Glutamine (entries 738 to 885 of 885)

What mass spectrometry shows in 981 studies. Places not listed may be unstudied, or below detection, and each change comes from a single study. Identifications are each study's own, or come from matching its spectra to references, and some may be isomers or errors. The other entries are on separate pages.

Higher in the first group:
* leaves of 5-week-old Arabidopsis thaliana plants (Col-0 background) | P. syringae DC3000 vs mock (72 h), cdk8 mutant | 2.3-fold (n=4)
* liver of male C57BL/6J mice | carbon tetrachloride-induced acute liver injury vs olive oil control | 1.5-fold (n=7)
* spent culture medium of 3D organoids grown from primary mammary epithelial cells of TetO-cMYC/TetO-Neu/MMTV-rtTA mice | residual vs tumor | 1.5-fold (n=4)
* lyophilized dairy products made from cow's milk | yogurt (fermented) vs non-fermented milk | 3.9-fold (n=5)
* ovaries of Solanum lycopersicum cv. Micro-Tom plants | pollinated vs unpollinated, 4 days after anthesis, wild type | 3.5-fold (n=6)
* ovaries of Solanum lycopersicum cv. Micro-Tom plants | procera mutant vs wild type, unpollinated, 4 days after anthesis | 3.1-fold (n=6)
* natural mixed forage grasses from Qinghai alpine pasture | saline-alkali pasture vs non-saline pasture | 1.6-fold (n=6)
* cultured Leishmania mexicana M379 promastigotes | amphotericin B-resistant line B vs parental wild type | 1.6-fold (n=4)
* cultured Leishmania mexicana M379 promastigotes | amphotericin B-resistant line D vs parental wild type | 1.7-fold (n=4)
* mouse RAW 264.7 macrophage cells | LPS (1 µg/ml, 24 h) vs vehicle | 1.8-fold (n=7)
* renal cyst fluid from nephrectomized kidneys of patients with autosomal dominant polycystic kidney disease | kidney transplant recipients vs dialysis patients | 3.8-fold (n=13)
* roots of field-grown Medicago sativa (alfalfa) on saline-alkali soil | cv. Zhaodong vs cv. Blue Moon, September (20 °C soil) | 2-fold (n=4)
* roots of field-grown Medicago sativa (alfalfa) on saline-alkali soil | cv. Zhaodong vs cv. Blue Moon, October (5 °C soil) | 1.7-fold (n=4)
* roots of Glycine max plants at 85 days | high-protein low-oil substitution line vs Suinong14 | 1.8-fold (n=6)
* roots of potted hybrid aspen (Populus tremula × P. tremuloides) plants | prolonged 150 mM NaCl vs water, lhy-10 RNAi line | 5.3-fold (n=4)
* roots of potted hybrid aspen (Populus tremula × P. tremuloides) plants | prolonged 300 mM mannitol vs water, lhy-10 RNAi line | 3.4-fold (n=4)
* roots of potted hybrid aspen (Populus tremula × P. tremuloides) plants | prolonged 150 mM NaCl vs water, prr7-5 RNAi line | 2.6-fold (n=4)
* roots of potted hybrid aspen (Populus tremula × P. tremuloides) plants | prolonged 300 mM mannitol vs water, prr7-5 RNAi line | 2.4-fold (n=4)
* rumen fluid of lactating Holstein cows | summer heat stress vs normal period, lactating cows | 2.2-fold (n=6)
* developing grains of Oryza sativa indica cv. 9311 | 42 vs 28 days after flowering, cv. 9311 | 1.7-fold (n=4)
* developing grains of Oryza sativa japonica cv. Nipponbare | 14 vs 7 days after flowering, cv. Nipponbare | 2.4-fold (n=3)
* developing grains of Oryza sativa japonica cv. Nongken 58 | 42 vs 28 days after flowering, cv. Nongken 58 | 2-fold (n=4)
* developing grains of Oryza sativa japonica cv. Nipponbare vs developing grains of Oryza sativa indica cv. 9311 | japonica cv. Nipponbare vs indica cv. 9311, both at 14 days after flowering | 3.2-fold (n=4)
* seeds of Glycine max at early maturity (70 days) | high-protein low-oil substitution line vs Suinong14 | 1.5-fold (n=5)
* whole 11-day-old Arabidopsis thaliana seedlings grown on agar plates | ahp2,3,5 triple mutant vs wild type, without NaCl | 16-fold (n=3)
* whole 11-day-old Arabidopsis thaliana seedlings grown on agar plates | arr1,10,12 triple mutant vs wild type, without NaCl | 23-fold (n=3)
* whole 11-day-old Arabidopsis thaliana seedlings grown on agar plates | ahp2,3,5 triple mutant vs wild type, both 200 mM NaCl for 24 h | 7.6-fold (n=3)
* whole 11-day-old Arabidopsis thaliana seedlings grown on agar plates | arr1,10,12 triple mutant vs wild type, both 200 mM NaCl for 24 h | 8.7-fold (n=3)
* whole 11-day-old Arabidopsis thaliana Col-0 seedlings grown on agar plates | heat 45 °C for 5 h vs unstressed control | 1.5-fold (n=3)
* seminal plasma of men | gonadotropin-treated idiopathic hypogonadotropic hypogonadism vs healthy | 1.6-fold (n=13)
* shoots of hydroponically grown peanut (Arachis hypogaea cv. Luhua 14) seedlings | salt stress then 3-day recovery vs no salt | 1.6-fold (n=6)
* spermatozoa from the cauda epididymis of 8-week-old male mice | germ cell-specific Cpt1b knockout vs control | 2.1-fold (n=10)
* treated spikelets with rachis from flowering ears of Triticum aestivum | deoxynivalenol vs water mock at 12 h, parent line CM | 2.6-fold (n=5)
* treated spikelets with rachis from flowering ears of Triticum aestivum | deoxynivalenol vs water mock at 48 h, near-isogenic line C4 | 1.6-fold (n=5)
* tubers of greenhouse-grown diploid potato lines | CE3130 scion vs CE3027 scion, both on CE3027 rootstock | 6.8-fold (n=5)
* whole plants of Lemna paucicostata (Lemna aequinoctialis) grown in liquid half-strength MS medium | 1 µM coronatine from day 23 vs untreated, harvested on day 27 | 1.5-fold (n=4)

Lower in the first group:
* knee articular cartilage of wild-type male mice | 18-month-old vs 2-month-old | 1.7-fold (n=6)
* axenic amastigotes of Leishmania lainsoni EGFP clone | stationary phase vs exponential phase, axenic amastigotes | 2.5-fold (n=4)
* serum of adult COVID-19 patients without major comorbidities | critical vs asymptomatic COVID-19 | 1.6-fold (n=5)
* serum of adult COVID-19 patients without major comorbidities | fatal vs asymptomatic COVID-19 | 1.9-fold (n=16)
* bulbils of field-grown Tiegun yam (Dioscorea polystachya) | maturation stage (about 175-180 days) vs expansion stage (115 days) | 4.2-fold (n=6)
* human ciPTEC-14.4 conditionally immortalized proximal tubule epithelial cells | serum-free medium (24 h) vs serum-containing medium | 2.1-fold (n=6)
* Chlamydomonas reinhardtii cells | 14-day nutrient starvation vs 24 h growth, wild type | 5.5-fold (n=5)
* Chlamydomonas reinhardtii cells | 14-day nutrient starvation vs 24 h growth, vip1-1 mutant | 5.1-fold (n=5)
* Brevibacterium epidermidis TRM83610 cells grown 6 days in fermentation medium | 5% NaCl vs no added NaCl | 6.2-fold (n=3)
* Brevibacterium epidermidis TRM83610 cells grown 6 days in fermentation medium | 10% NaCl vs no added NaCl | 10-fold (n=3)
* Brevibacterium epidermidis TRM83610 cells grown 6 days in fermentation medium | 15% NaCl vs no added NaCl | 20-fold (n=3)
* conditioned MRS medium of Lacticaseibacillus rhamnosus M2b cultures | uric acid (6400 µmol/L, 48 h) vs MRS medium alone | 1.9-fold (n=6)
* enterotoxigenic Escherichia coli (ETEC) cells grown 18 h in LB medium | phage-resistant mutant WRP vs wild type | 1.7-fold (n=6)
* Chlamydomonas reinhardtii cells | vip1-1 mutant vs wild type, normal light | 3.6-fold (n=4)
* Candida glabrata cells cultured in DMEM for 3 h | 1 mM L-asparagine vs unsupplemented, both ASN2 deletion | 3.1-fold (n=6)
* Candida albicans cells grown in YPD batch culture | atg1Δ vs ATG1-complemented, 72 h after inoculation | 2.7-fold (n=3)
* cultured cells of the coccolithophore Gephyrocapsa oceanica RCC1303 | nitrogen stress vs nutrient replete | 21-fold (n=3)
* cultured cells of the raphidophyte Heterosigma akashiwo CCMP2393 | nitrogen stress vs nutrient replete | quantified only in replete (n=3)
* cell-wall deficient Chlamydomonas reinhardtii CC-400 cw15 cells grown in light in TAP medium | nitrogen deprivation 12 h vs 0 h | 4-fold (n=3)
* culture medium of Saccharomyces cerevisiae S90 strains | coevolved yeast isolate 1 vs parental strain | 2.7-fold (n=3)
* culture medium of Saccharomyces cerevisiae S90 strains | coevolved yeast isolate 2 vs parental strain | 2.9-fold (n=3)
* culture medium of Saccharomyces cerevisiae S90 strains | coevolved yeast isolate 3 vs parental strain | 3.1-fold (n=3)
* culture medium of Saccharomyces cerevisiae S90 strains | coevolved yeast isolate 4 vs parental strain | 3.3-fold (n=3); this study has 2 more such comparisons
* cells of Streptococcus pneumoniae ear isolate 947 (serotype 14) | RPMI + galactose vs RPMI + glucose | 2.3-fold (n=6)
* cells of Streptococcus pneumoniae blood isolate 4559 (serotype 14) | RPMI + galactose vs RPMI + glucose | 2.8-fold (n=6)
* Streptococcus pneumoniae D39 cells grown in chemically defined medium | spxB mutant vs wild type | 2.8-fold (n=6)
* Streptococcus pneumoniae D39 cells grown in chemically defined medium | spxB lctO double mutant vs wild type | 3.9-fold (n=6)
* Pseudomonas putida DOT-T1E wild-type cells grown in LB medium | toluene vapour pre-exposure plus 0.1% toluene shock (60 min) vs no toluene | 1.9-fold (n=4)
* Pseudomonas putida DOT-T1E efflux pump mutant cells (DOT-T1E-PS28 and DOT-T1E-18, pooled) grown in LB medium | toluene vapour pre-exposure plus 0.1% toluene shock (60 min) vs no toluene, in efflux pump mutants | 1.7-fold (n=8)
* methanol extracts of Escherichia coli BL21-derived expression strains grown in LB | IPTG plus PPDA vs no inducer, BL21(IL3) pET15b-eGFP | 1.9-fold (n=3)
* Escherichia coli K-12 cells grown in shake flasks | stationary phase (1 d) vs exponential phase, on glucose | 100-fold (n=3)
* Escherichia coli K-12 cells grown in shake flasks | stationary phase (3 d) vs exponential phase, on glucose | 160-fold (n=3)
* wild-type Schizosaccharomyces pombe 972 h- cells grown in EMM2 medium | 30 min nitrogen starvation vs before starvation | 9.1-fold (n=3)
* wild-type Schizosaccharomyces pombe 972 h- cells grown in EMM2 medium | 60 min nitrogen starvation vs before starvation | 14-fold (n=3)
* cultures of the diatom Thalassiosira pseudonana CCMP1335 | cobalamin limitation vs cobalamin replete, both under low light | 2.1-fold (n=3)
* cultures of the diatom Thalassiosira pseudonana CCMP1335 | saturating light vs low light, both cobalamin replete | 1.7-fold (n=3)
* embryos of developing Juglans mandshurica fruit | 90 vs 30 days after pollination | 3.8-fold (n=3)
* feces of mice | non-absorbable antibiotics vs saline, both after total lung irradiation | 1.7-fold (n=6)
* feces of mice | Hypsizygus marmoreus vs none, both on a high-fat diet | 2.4-fold (n=5)
* feces of gnotobiotic C57BL/6J mice | bacterial colonization vs germ-free, at 9 weeks | 6.1-fold (n=4)
* feces of gnotobiotic C57BL/6J mice | bacteria plus yeast colonization vs germ-free, at 9 weeks | 5.4-fold (n=4)
* feces of Collaborative Cross mice | 8 weeks after transfer to LBNL (LBNL chow) vs at UNC (UNC chow) | 2-fold (n=48)
* colonic and rectal feces of neonatal Wistar rats | hypoxic-ischemic brain damage vs sham surgery, both given saline | 3-fold (n=6)
* colonic and rectal feces of neonatal Wistar rats | sodium butyrate vs saline for 2 weeks, both after hypoxic-ischemic brain damage | 2-fold (n=6)
* cow milk fermented by Lactococcus lactis kefir isolates | 96 h vs 0 h of Lactococcus lactis milk fermentation | 1.6-fold (n=11)
* Huang Suan fermented vegetable made from young rapeseed pods and Allium chrysanthum | fermentation day 5 vs day 0 | 7.9-fold (n=3)
* Huang Suan fermented vegetable made from young rapeseed pods and Allium chrysanthum | fermentation day 10 vs day 0 | 7.3-fold (n=3)
* Huang Suan fermented vegetable made from young rapeseed pods and Allium chrysanthum | fermentation day 15 vs day 0 | 9.3-fold (n=3)
* Huang Suan fermented vegetable made from young rapeseed pods and Allium chrysanthum | fermentation day 20 vs day 0 | 15-fold (n=3)
* topsoil (0–10 cm) from field plots of a grassland plant-exclusion experiment | bare (plant exclusion) vs vegetated grassland | 2-fold (n=7)
* hearts of 15-week-old male FVB mice | ERRα knockout vs wild type | 1.6-fold (n=8)
* hemolymph plasma of Pacific white shrimp (Litopenaeus vannamei) | Vibrio parahaemolyticus challenge vs saline, both with control dsRNA | 1.8-fold (n=6)
* culture medium of human HepG2 cells | 72 h vs 0 h of medium conditioning by cells | 5.6-fold (n=3, technical repeats)
* human HSC-3 oral squamous cell carcinoma cells | glucose deprivation (14 h) vs high glucose | 3.3-fold (n=5)
* human Huh7 hepatocellular carcinoma cells | CHML knockout vs parental | 1.6-fold (n=6)
* intestinal contents of largemouth bass (Micropterus salmoides) | dietary Cetobacterium somerae LY-01 vs none, both on a high-fat diet | 1.9-fold (n=6)
* left kidneys of male C57BL/6J mice | unilateral ureteral obstruction (14 days) vs sham, Insig1 flox/flox controls | 2.8-fold (n=5)
* leaves of field-grown Nicotiana tabacum cv. K326 plants | 40 vs 20 days after topping, field site LF | 3.1-fold (n=3)
* leaves of Zea mays B73 seedlings | 48 h re-watering vs 96 h PEG-6000 osmotic stress | 2.7-fold (n=3)
* infiltrated local rosette leaves of 4-5-week-old Arabidopsis thaliana Col-0 plants | virulent Psm ES4326 vs mock infiltration (48 h), local leaves | 1.8-fold (n=6)
* leaves of 2-month-old greenhouse-grown Amaranthus cruentus plants | cultivar Hopi Red Dye vs Golden Giant | 1.7-fold (n=3)
* mature rosette leaves of 35-day-old Arabidopsis thaliana Col-0 plants grown in short days | enolase (los2) mutant vs wild type | 2.8-fold (n=6)
* leaves of Kandelia obovata seedlings | freezing at -4 °C vs 8 °C, Zhejiang cultivar | 3.7-fold (n=6)
* leaves of Kandelia obovata seedlings | recovery at 4 °C vs freezing at -4 °C, Zhejiang cultivar | 8-fold (n=6)
* lenses of wild-type C57BL/6J mice | postnatal day 3 vs embryonic day 18 | 1.7-fold (n=4)
* liver of male C57BL/6J mice | Malus hupehensis leaf extract (1.68 g/kg, 10 days) vs saline, both with carbon tetrachloride-induced liver injury | 1.6-fold (n=7)
* liver of mice | Hypsizygus marmoreus intervention vs none, both on a high-fat diet | 1.9-fold (n=5)
* liver grafts of male Lewis rats used in orthotopic liver transplantation | 7 days after transplantation vs before transplantation, steatotic MCD-diet grafts | 2.4-fold (n=5)
* primary mammary epithelial cells of dairy cows (Bos taurus) expanded in culture | complete medium vs medium lacking essential amino acids (6 h) | 1.5-fold (n=6)
* 3D organoids grown from primary mammary epithelial cells of TetO-cMYC/TetO-Neu/MMTV-rtTA mice | tumor (oncogenes induced) vs normal (never induced) | 2.3-fold (n=13)
* spent culture medium of 3D organoids grown from primary mammary epithelial cells of TetO-cMYC/TetO-Neu/MMTV-rtTA mice | tumor (oncogenes induced) vs normal (never induced) | 1.7-fold (n=4)
* immortalized mouse small intestinal epithelial (MSIE) cells | 2 mM butyrate (2 days) vs untreated | 1.6-fold (n=4)
* human PC-3M prostate cancer cells | KMT9α siRNA knockdown vs control siRNA (72 h) | 2.1-fold (n=6)
* procyclic-form Trypanosoma brucei 29.13 cells carrying tetracycline-inducible RBP6 overexpression, grown in glucose-free SDM-80 | RBP6 induction (day 8) vs uninduced | 5.2-fold (n=3)
* roots of soil-grown Arabidopsis thaliana plants | rsl2 rsl4 double mutant vs wild type Col-0 | 1.7-fold (n=3)
* roots of field-grown Medicago sativa (alfalfa) on saline-alkali soil | October (5 °C soil, cold acclimation) vs September (20 °C soil), cv. Blue Moon | 2.8-fold (n=4)
* roots of field-grown Medicago sativa (alfalfa) on saline-alkali soil | October (5 °C soil, cold acclimation) vs September (20 °C soil), cv. Zhaodong | 4.3-fold (n=4)
* roots of Nicotiana tabacum plants grown in rhizoboxes | chemical plus bio-organic fertilizer vs chemical fertilizer alone | 2.4-fold (n=3)
* roots of Paeonia lactiflora (white peony) plants | fourth vs first sampling (60 days later), monocropping | 23-fold (n=3)
* roots of Paeonia lactiflora (white peony) plants | fourth vs first sampling (60 days later), tea intercropping | 7.7-fold (n=3)
* developing seeds of Vicia faba | 45 vs 30 days after anthesis, grain cultivar QiDou No.2 | 3.7-fold (n=6)
* developing seeds of Vicia faba | 45 vs 30 days after anthesis, vegetable cultivar TongCanXian No.7 | 2-fold (n=6)
* developing grains of Oryza sativa indica cv. 9311 | 14 vs 7 days after flowering, cv. 9311 | 1.9-fold (n=4)
* mature grains of Amaranthus caudatus | cultivar Emerald Tassels vs Coral Fountain | 1.6-fold (n=3)
* shoots of 28-day-old soil-grown Lotus japonicus Gifu plants | stepwise NaCl to 100 mM vs no salt | 1.7-fold (n=7)
* shoots of 28-day-old soil-grown Lotus japonicus Gifu plants | stepwise NaCl to 150 mM vs no salt | 2.3-fold (n=7)
* shoots of 28-day-old soil-grown Lotus japonicus Gifu plants | 75 mM NaCl from germination vs no salt | 3.6-fold (n=6)
* shoots of 28-day-old soil-grown Lotus japonicus Gifu plants | gradual acclimation to 100 mM NaCl vs no salt | 1.6-fold (n=7)
* shoots of 28-day-old soil-grown Lotus japonicus Gifu plants | gradual acclimation to 150 mM NaCl vs no salt | 3.8-fold (n=7)
* shoots of 28-day-old soil-grown Lotus japonicus Gifu plants | 50 mM NaCl from germination vs no salt | 2.7-fold (n=7)
* shoots of 28-day-old soil-grown Lotus japonicus Gifu plants | 75 mM NaCl from germination vs no salt | 1.9-fold (n=5)
* shoots of soil-grown Lotus japonicus Gifu plants at 28 days | 50 mM NaCl from day 8 vs no salt | 1.8-fold (n=6)
* shoots of soil-grown Lotus japonicus Gifu plants at 28 days | NaCl stepwise to 100 mM vs no salt | 9.2-fold (n=6)
* shoots of soil-grown Lotus japonicus Gifu plants at 28 days | NaCl stepwise to 150 mM vs no salt | 11-fold (n=6)
* shoots of soil-grown Lotus japonicus Gifu plants at 28 days | 50 mM NaCl from germination vs no salt | 6.5-fold (n=6)
* shoots of soil-grown Lotus japonicus Gifu plants at 28 days | 75 mM NaCl from germination vs no salt | 12-fold (n=4)
* human SiHa cervical cancer cells | Lactobacillus crispatus transwell co-culture (48 h) vs no bacteria | 4.5-fold (n=8)
* treated spikelets with rachis from flowering ears of Triticum aestivum | deoxynivalenol vs water mock at 96 h, near-isogenic line C3 | 1.6-fold (n=5)
* tubers of 'Tiegun' yam (Dioscorea polystachya) | 150 vs 90 days after planting | 2.1-fold (n=6)
* tubers of 'Tiegun' yam (Dioscorea polystachya) | 180 vs 90 days after planting | 1.8-fold (n=6)
* tubers of greenhouse-grown diploid potato lines | late-maturing CE3027 vs early-maturing CE3130, both not grafted | 5.6-fold (n=5)
* tubers of greenhouse-grown diploid potato lines | CE3027 scion vs CE3130 scion, both on CE3130 rootstock | 7.5-fold (n=5)

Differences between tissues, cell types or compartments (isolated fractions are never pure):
* Mus musculus | colonic vs duodenal contents, control mice | 2.3-fold lower (n=6)
* Vitex negundo | flower vs stem | 8.5-fold lower (n=3)
* Camelus bactrianus mucus | ileal vs duodenal Peyer's patches | 1.8-fold higher (n=6)
* Arrhenatherum elatius | leaf vs fine root | 6.4-fold lower (n=24)
* Bromus erectus | leaf vs fine root | 6.4-fold lower (n=21)
* Festuca rubra | leaf vs fine root | 9.1-fold lower (n=21)
* Galium mollugo | leaf vs fine root | 3.8-fold lower (n=17); this study has 8 more such comparisons
* tangential cryosections of the stem wood-forming zone of mature Populus tremula trees | mature xylem vs expanding xylem | 1.8-fold higher (n=5)
* Homo sapiens | red blood cell fraction vs plasma | 1.8-fold lower (n=4)
* Vitex negundo | stem vs leaf | 7.5-fold higher (n=3)